**Mid-trimester plasma metabolites in pregnant women with and without polycystic ovary syndrome, term deliveries**

Blood plasma was drawn at 24–28 weeks of gestation from pregnant women who went on to deliver at term. The women either had polycystic ovary syndrome (PCOS), an endocrine disorder marked by androgen excess, ovulatory dysfunction and frequent insulin resistance, or did not. Polar metabolites were measured by targeted hydrophilic-interaction LC with multiple reaction monitoring against authentic standards.

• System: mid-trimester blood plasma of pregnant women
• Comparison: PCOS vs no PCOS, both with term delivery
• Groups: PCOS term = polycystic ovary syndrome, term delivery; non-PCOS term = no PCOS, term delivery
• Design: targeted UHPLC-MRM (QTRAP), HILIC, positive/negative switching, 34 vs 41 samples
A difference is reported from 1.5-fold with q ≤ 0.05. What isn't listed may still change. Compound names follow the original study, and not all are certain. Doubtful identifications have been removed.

Of 94 compounds tested, none was higher and 1 lower in “PCOS term” than in “non-PCOS term”.

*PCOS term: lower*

| metabolite | factor | replicates agreeing |
| --- | --- | --- |
| Homocitrulline | 1.7x | 19/19 |

Homocitrulline is lower in the PCOS group. It arises mainly from carbamylation of lysine residues, a non-enzymatic reaction driven by urea-derived cyanate, so the difference need not reflect a specific enzymatic pathway.